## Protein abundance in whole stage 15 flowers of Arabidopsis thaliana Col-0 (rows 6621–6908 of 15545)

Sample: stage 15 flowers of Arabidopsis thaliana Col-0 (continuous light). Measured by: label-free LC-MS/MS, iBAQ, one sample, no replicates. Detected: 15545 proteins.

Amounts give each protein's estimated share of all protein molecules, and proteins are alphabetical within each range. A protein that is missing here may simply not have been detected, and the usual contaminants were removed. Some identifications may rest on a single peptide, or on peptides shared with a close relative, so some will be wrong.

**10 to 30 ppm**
Gene name	Accession	Protein name
AGD14	Q8RXE7	Probable ADP-ribosylation factor GTPase-activating protein AGD14
AGD15	Q0WQQ1	Probable ADP-ribosylation factor GTPase-activating protein AGD15
AGL8	Q38876	Agamous-like MADS-box protein AGL8
AK2	O23653	Aspartokinase 2, chloroplastic
ALG11	Q9XEE9	GDP-Man:Man(3)GlcNAc(2)-PP-Dol alpha-1,2-mannosyltransferase
AOC1	Q9LS03	Allene oxide cyclase 1, chloroplastic
APRR1	Q9LKL2	Two-component response regulator-like APRR1
ARAC4	Q38919	Rac-like GTP-binding protein ARAC4
ARF2	Q94JM3	Auxin response factor 2
ASHR2	Q9ZUM9	Histone-lysine N-methyltransferase ASHR2
ASK9	Q39012	Shaggy-related protein kinase iota
At1g05430	AT1G05430	Uncharacterized protein At1g05430
At1g05540	AT1G05540	KIB1-4 beta-propeller domain-containing protein
AT1G07705	AT1G07705	
At1g09800	AT1G09800	tRNA pseudouridine synthase
At1g11240	AT1G11240	Ribosomal RNA-processing protein 17
AT1G14130	AT1G14130	
At1g15400	Q9XI29	Uncharacterized protein At1g15400
At1g16705	AT1G16705	P300/CBP acetyltransferase-related protein-like protein
At1g23280	AT1G23280	Protein MAK16 homolog
At1g28600	Q94F40	GDSL esterase/lipase At1g28600
At1g29700	AT1G29700	(thale cress) hypothetical protein
AT1G32280	AT1G32280	
At1g33270	AT1G33270	Patatin
At1g36280	AT1G36280	Adenylosuccinate lyase
AT1G36390	AT1G36390	
At1g44810	Q9LPF0	Probable transcription factor At1g44810
At1g49975	AT1G49975	AT1G49975 protein
At1g65000	AT1G65000	At1g65000
At1g68070	AT1G68070	RING-type E3 ubiquitin transferase
At1g71170	Q9C991	Probable 3-hydroxyisobutyrate dehydrogenase-like 2, mitochondrial
At1g73240	AT1G73240	Nucleoporin protein Ndc1-Nup protein
At1g73350	AT1G73350	Ankyrin repeat protein
At1g73820	AT1G73820	RNA polymerase II subunit A C-terminal domain phosphatase SSU72
At1g74320	Q8L518	Probable choline kinase 2
At1g77480	AT1G77480	Aspartic proteinase Asp1
At1g80160	AT1G80160	GLYI7
At1g80940	AT1G80940	F23A5.30 protein
At2g03430	AT2G03430	Putative ankyrin
At2g10950	AT2G10950	BSD domain-containing protein
At2g15320	AT2G15320	Leucine-rich repeat (LRR) family protein
At2g18400	AT2G18400	Putative ribosomal protein L6
At2g18910	AT2G18910	Hydroxyproline-rich glycoprotein family protein
At2g19010	O65921	GDSL esterase/lipase At2g19010
At2g19400	AT2G19400	non-specific serine/threonine protein kinase
At2g26920	AT2G26920	(thale cress) hypothetical protein
At2g27900	AT2G27900	AT2G27900 protein
At2g29590	AT2G29590	Acyl-coenzyme A thioesterase 13
At2g30650	Q1PEY5	Probable 3-hydroxyisobutyryl-CoA hydrolase 2
At2g35765	AT2G35765	Uncharacterized protein
At2g40090	O04212	Putative ABC1 protein At2g40090
At2g40430	O22892	Ribosome biogenesis protein NOP53
At2g41650	AT2G41650	(thale cress) hypothetical protein
At2g44200	AT2G44200	At2g44200/F6E13.34
At3g03010	AT3G03010	peptidyl-tRNA hydrolase
At3g04560	AT3G04560	F7O18.3 protein
At3g05850	AT3G05850	(thale cress) hypothetical protein
At3g07030	AT3G07030	Alba DNA/RNA-binding protein
At3g09350	AT3G09350	Fes1A
At3g09570	AT3G09570	Lung seven transmembrane receptor family protein
At3g10020	AT3G10020	Plant/protein
At3g10130	Q9SR77	Heme-binding-like protein At3g10130, chloroplastic
At3g10210	AT3G10210	(thale cress) hypothetical protein
AT3G10630	AT3G10630	Glycosyltransferase
At3g12640	AT3G12640	RNA binding (RRM/RBD/RNP motifs) family protein
At3g19900	AT3G19900	AT3G19900 protein
AT3G26780	AT3G26780	
At3g47910	AT3G47910	USP domain-containing protein
AT3G56010	AT3G56010	
At3g57790	AT3G57790	Pectin lyase-like superfamily protein
At3g61480	AT3G61480	Quinoprotein amine dehydrogenase, beta chain-like RIC1-like guanyl-nucleotide exchange factor
AT4G02120	AT4G02120	
At4g12070	AT4G12070	Uncharacterized protein At4g12070/F16J13_140
At4g13550	AT4G13550	Uncharacterized protein At4g13550
At4g20720	AT4G20720	GD3B
At4g25040	Q9M0L3	CASP-like protein 1F1
At4g27390	AT4G27390	Uncharacterized protein AT4g27390
At4g35500	AT4G35500	non-specific serine/threonine protein kinase
AT4G36600	AT4G36600	
AT4G39040	AT4G39040	
At5g06120	AT5G06120	ARM repeat superfamily protein
At5g06770	Q9FG30	Zinc finger CCCH domain-containing protein 52
At5g10070	AT5G10070	18S rRNA aminocarboxypropyltransferase
At5g14600	AT5G14600	tRNA (adenine(58)-N(1))-methyltransferase
At5g15780	AT5G15780	Proline-rich protein
At5g16950	AT5G16950	Uncharacterized protein
AT5G18790	AT5G18790	
At5g22320	AT5G22320	Leucine-rich repeat (LRR) family protein
At5g26110	AT5G26110	non-specific serine/threonine protein kinase
At5g37590	AT5G37590	Tetratricopeptide repeat (TPR)-like superfamily protein
At5g46230	AT5G46230	Uncharacterized protein At5g46230
At5g58020	AT5G58020	(thale cress) hypothetical protein
At5g58730	Q93Z01	Inositol 3-kinase
At5g66090	AT5G66090	Cell wall integrity/stress response component
AUXI1	Q9SU08	Auxilin-related protein 1
B3GALT14	Q8L7M1	Probable beta-1,3-galactosyltransferase 14
BAN	Q9SEV0	Anthocyanidin reductase
BGLU10	Q93ZI4	Beta-glucosidase 10
BGLU15	O64879	Beta-glucosidase 15
BIP3	Q8H1B3	Heat shock 70 kDa protein BIP3
BLI	Q9LIQ9	Protein BLISTER
CER16	F4K8S5	Protein ECERIFERUM 16
CERK1	A8R7E6	Chitin elicitor receptor kinase 1
CID2	Q94AR4	Polyadenylate-binding protein-interacting protein 2
CID4	Q94AM9	Polyadenylate-binding protein-interacting protein 4
CPK4	Q38869	Calcium-dependent protein kinase 4
CPK6	Q38872	Calcium-dependent protein kinase 6
CSU2	F4HVZ5	Protein COP1 SUPPRESSOR 2
CYP21-3	Q94A16	Peptidyl-prolyl cis-trans isomerase CYP21-3, mitochondrial
CYP83A1	P48421	Cytochrome P450 83A1
DBR4	Q8H1D4	Double-stranded RNA-binding protein 4
DCP5-L	Q9FH77	Decapping 5-like protein
DEGP14	Q3E6S8	Putative protease Do-like 14
DIR14	Q9T019	Dirigent protein 14
DRB1	O04492	Double-stranded RNA-binding protein 1
EB1B	Q9FJJ5	Microtubule-associated protein RP/EB family member 1B
EDA7	AT3G56990	
EEN	Q8RWS0	Protein EIN6 ENHANCER
EIN2	Q9S814	Ethylene-insensitive protein 2
ENAP1	Q8VZI9	Trihelix transcription factor ENAP1
EXO70C1	Q9FY95	Exocyst complex component EXO70C1
EXPA10	Q9LDR9	Expansin-A10
EXPA9	Q9LZ99	Expansin-A9
FAO4B	Q94BP3	Long-chain-alcohol oxidase FAO4B
FPG1	O80358	Formamidopyrimidine-DNA glycosylase
FPP1	Q9CAP9	Filament-like plant protein 1
FRS12	Q3E7I5	Protein FAR1-RELATED SEQUENCE 12
GATA28	Q8H1G0	GATA transcription factor 28
GATC	F4JV80	Glutamyl-tRNA(Gln) amidotransferase subunit C, chloroplastic/mitochondrial
GLCAT14A	Q9FLD7	Beta-glucuronosyltransferase GlcAT14A
GLCNAC1PUT2	O64765	UDP-N-acetylglucosamine diphosphorylase 2
GPC1	Q9FJB4	Glycerophosphocholine acyltransferase 1
HAB2	Q9LNP9	Protein phosphatase 2C 7
HAKAI	Q9LFC0	E3 ubiquitin-protein ligase HAKAI homolog
HEN1	Q9C5Q8	Small RNA 2'-O-methyltransferase
HIPP34	Q0WV37	Heavy metal-associated isoprenylated plant protein 34
HSFA1B	O81821	Heat stress transcription factor A-1b
ILP1	Q9FNN3	Transcriptional repressor ILP1
IRX10L	Q940Q8	Probable beta-1,4-xylosyltransferase IRX10L
KIN5D	Q9LZU5	Kinesin-like protein KIN-5D
KU70	Q9FQ08	ATP-dependent DNA helicase 2 subunit KU70
LHCA6	Q8LCQ4	Photosystem I chlorophyll a/b-binding protein 6, chloroplastic
LPPE1	F4J220	Lipid phosphate phosphatase epsilon 1, chloroplastic
LTPG7	Q6NLF7	Non-specific lipid transfer protein GPI-anchored 7
MAD1	Q9LTY1	Mitotic spindle checkpoint protein MAD1
MAN7	Q9FJZ3	Mannan endo-1,4-beta-mannosidase 7
MAPR4	Q2HIW2	Membrane-associated progesterone-binding protein 4
MEB1	Q8W4P8	Membrane protein of ER body 1
MKK3	O80396	Mitogen-activated protein kinase kinase 3
MKP1	Q9C5S1	Protein-tyrosine-phosphatase MKP1
MPK9	Q9LV37	Mitogen-activated protein kinase 9
MRE11	Q9XGM2	Double-strand break repair protein MRE11
MTR4	Q9XIF2	DExH-box ATP-dependent RNA helicase DExH9
NAC019	Q9C932	NAC domain-containing protein 19
ndhF	P56752	NAD(P)H-quinone oxidoreductase subunit 5, chloroplastic
NET1D	F4HZB5	Protein NETWORKED 1D
NUDT23	P93740	Nudix hydrolase 23, chloroplastic
OPT1	Q9FG72	Oligopeptide transporter 1
PAD2	O24616	Proteasome subunit alpha type-7-B
PER7	Q9SY33	Peroxidase 7
PGPS1	O80952	CDP-diacylglycerol--glycerol-3-phosphate 3-phosphatidyltransferase 1, chloroplastic/mitochondrial
PHT1-7	Q494P0	Probable inorganic phosphate transporter 1-7
PIP2-8	Q9ZVX8	Probable aquaporin PIP2-8
PIRL3	Q8W4Q3	Plant intracellular Ras-group-related LRR protein 3
PLP3	O23181	Patatin-like protein 3
PME35	Q9LYT5	Probable pectinesterase/pectinesterase inhibitor 35
PME6	O49298	Probable pectinesterase/pectinesterase inhibitor 6
PNP2	Q9S7G6	Polyribonucleotide nucleotidyltransferase 2, mitochondrial
PRMT6	Q08A71	Probable protein arginine N-methyltransferase 6
PROT2	P92962	Proline transporter 2
PSKR1	Q9ZVR7	Phytosulfokine receptor 1
REN1	F4JQZ3	Rho GTPase-activating protein REN1
RH27	Q9SB89	DEAD-box ATP-dependent RNA helicase 27
RH32	Q9FFT9	DEAD-box ATP-dependent RNA helicase 32
RH50	Q8GUG7	DEAD-box ATP-dependent RNA helicase 50
RPN8B	Q9C774	26S proteasome non-ATPase regulatory subunit 7 homolog B
RPS25D	Q8GYL5	Small ribosomal subunit protein eS25x
RS40	P92965	Serine/arginine-rich splicing factor RS40
SDN1	A3KPE8	Small RNA degrading nuclease 1
SEC15A	Q9LXX6	Exocyst complex component SEC15A
SECE1	O23342	Preprotein translocase subunit SECE1
SIZ1	Q680Q4	E3 SUMO-protein ligase SIZ1
SRF7	Q9LUL4	Protein STRUBBELIG-RECEPTOR FAMILY 7
STL2	Q9SCN0	Probable glycosyltransferase STELLO2
SUA	F4JCU0	SUPPRESSOR OF ABI3-5
SUVH1	Q9FF80	Histone-lysine N-methyltransferase, H3 lysine-9 specific SUVH1
TET11	Q9LPR6	Tetraspanin-11
TGA6	Q39140	Transcription factor TGA6
THE1	Q9LK35	Receptor-like protein kinase THESEUS 1
TIM14-1	Q8RV04	Mitochondrial import inner membrane translocase subunit TIM14-1
TNO1	F4I9A2	Trans-Golgi network-localized SYP41-interacting protein 1
TRM10	AT5G47680	
UPL1	Q8GY23	E3 ubiquitin-protein ligase UPL1
VIP4	Q9FNQ0	Protein LEO1 homolog
VPS20.1	Q8GXN6	Vacuolar protein sorting-associated protein 20 homolog 1
VPS36	Q9FF81	Vacuolar protein sorting-associated protein 36
VSR2	O22925	Vacuolar-sorting receptor 2
WNK6	Q8S8Y8	Probable serine/threonine-protein kinase WNK6
YY1	Q2V3L3	Zinc finger transcription factor YY1

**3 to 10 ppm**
Symbol	Protein id	Description
ABCC3	Q9LK64	ABC transporter C family member 3
AMT1-4	Q9SVT8	Ammonium transporter 1 member 4
APT2	Q42563	Adenine phosphoribosyltransferase 2
ARD2	Q8GXE2	Acireductone dioxygenase 2
At1g02020	AT1G02020	Nitroreductase family protein
At1g03710	AT1G03710	Uncharacterized protein
At1g09290	AT1G09290	Uncharacterized protein At1g09290
At1g14890	AT1G14890	Plant invertase/pectin methylesterase inhibitor superfamily protein
At1g22060	AT1G22060	Sporulation-specific protein
At1g47280	AT1G47280	At1g47280
At1g51540	AT1G51540	At1g51540
At1g51580	AT1G51580	(thale cress) hypothetical protein
At1g54610	Q9ZVM9	Probable serine/threonine-protein kinase At1g54610
At1g71680	Q9C9J0	Lysine histidine transporter-like 5
At1g72640	AT1G72640	At1g72640
At1g73200	AT1G73200	SMP-LTD domain-containing protein
At2g21510	AT2G21510	DNAJ heat shock N-terminal domain-containing protein
At2g25730	AT2G25730	Zinc finger FYVE domain protein
At3g01160	AT3G01160	Pre-rRNA-processing ESF1-like protein
At3g04490	AT3G04490	Exportin-4
At3g42950	AT3G42950	Polygalacturonase
AT3G44850	AT3G44850	
At3g45400	AT3G45400	Exostosin GT47 domain-containing protein
At3g51660	AT3G51660	LS1-like protein
At3g55180	AT3G55180	Serine aminopeptidase S33 domain-containing protein
At4g00780	AT4G00780	MATH domain-containing protein
At4g01037	A0MFS5	Protein WHAT'S THIS FACTOR 1 homolog, chloroplastic
At4g14385	AT4G14385	Chromatin modification-related protein MEAF6
At4g26310	AT4G26310	Elongation factor P (EF-P) family protein
At4g33380	AT4G33380	Apple domain-containing protein
At4g37090	AT4G37090	Uncharacterized protein
At5g04440	AT5G04440	(thale cress) hypothetical protein
At5g05570	AT5G05570	V-SNARE coiled-coil homology domain-containing protein
At5g07960	Q9SD88	Protein Asterix
At5g09270	AT5G09270	(thale cress) hypothetical protein
At5g09310	Q9FY84	Probable gamma-secretase subunit PEN-2
At5g12260	AT5G12260	Uncharacterized protein
At5g15680	AT5G15680	(thale cress) hypothetical protein
AT5G17910	AT5G17910	
At5g19950	AT5G19950	Tudor domain protein (DUF1767)
At5g23340	AT5G23340	(thale cress) hypothetical protein
At5g24450	AT5G24450	Transcription factor IIIC, subunit 5
At5g25080	AT5G25080	Nuclear nucleic acid-binding protein C1D
At5g34905	AT5G34905	ECA1 gametogenesis family protein (DUF784)
At5g36290	Q93Y38	GDT1-like protein 3
At5g52180	AT5G52180	Dbj|BAA83359.1
At5g59390	AT5G59390	XH/XS domain-containing protein
At5g60000	AT5G60000	Transmembrane protein
CKL3	Q93Z18	Casein kinase 1-like protein 3
CPK8	Q42438	Calcium-dependent protein kinase 8
CRY1	Q43125	Cryptochrome-1
CSLC6	Q9SRT3	Probable xyloglucan glycosyltransferase 6
CSLD3	Q9M9M4	Cellulose synthase-like protein D3
CSY1	Q9LXS7	Citrate synthase 1, peroxisomal
CuAOgamma1	Q8H1H9	Amine oxidase [copper-containing] gamma 1
CYP86C1	AT1G24540	
EAP3	Q9S7R7	Protein ENDOPLASMIC RETICULUM-ARRESTED PEN3
EML4	Q08A72	Protein EMSY-LIKE 4
GH3.15	Q8GZ29	Indole-3-acetic acid-amido synthetase GH3.15
HCC2	Q8LAL0	Protein SCO1 homolog 2, mitochondrial
HEXO2	Q9SYK0	Beta-hexosaminidase 2
HMG1	P14891	3-hydroxy-3-methylglutaryl-coenzyme A reductase 1
HXK3	Q9LPS1	Hexokinase-3
KAPP	P46014	Protein phosphatase 2C 70
KIN7K	F4J8L3	Kinesin-like protein KIN-7K, chloroplastic
MED26C	F4KFC7	Probable mediator of RNA polymerase II transcription subunit 26c
MED30	Q9FMV4	Mediator of RNA polymerase II transcription subunit 30
OFUT36	Q9FK30	O-fucosyltransferase 36
PDP1	F4K4D6	PWWP domain-containing protein 1
PEX3	Q9XIL9	Pollen-specific leucine-rich repeat extensin-like protein 3
PGDH3	Q9LT69	D-3-phosphoglycerate dehydrogenase 3, chloroplastic
PHYE	P42498	Phytochrome E
QSOX1	Q8W4J3	Sulfhydryl oxidase 1
RH9	Q9LUW6	DEAD-box ATP-dependent RNA helicase 9, mitochondrial
RICE2	Q9FNG3	Protein RISC-INTERACTING CLEARING 3'-5' EXORIBONUCLEASE 2
SPHK1	Q8L7L1	Sphingosine kinase 1
SPL9	Q700W2	Squamosa promoter-binding-like protein 9
SPP3B	Q93XN8	Probable sucrose-phosphatase 3b
SUVR5	O64827	Histone-lysine N-methyltransferase SUVR5
TAF15	Q9AST1	Transcription initiation factor TFIID subunit 15
TCX5	Q9SZD1	Protein tesmin/TSO1-like CXC 5
THO7B	Q9M8T6	THO complex subunit 7B
THY-2	Q05763	Bifunctional dihydrofolate reductase-thymidylate synthase 2
TK1B	F4KBF5	Thymidine kinase b
TOPP4	P48484	Serine/threonine-protein phosphatase PP1 isozyme 4
TPS9	Q9LRA7	Probable alpha,alpha-trehalose-phosphate synthase [UDP-forming] 9
TRM11	AT3G26410	
UKL5	Q9LTY6	Uridine kinase-like protein 5
XI-1	Q39160	Myosin-5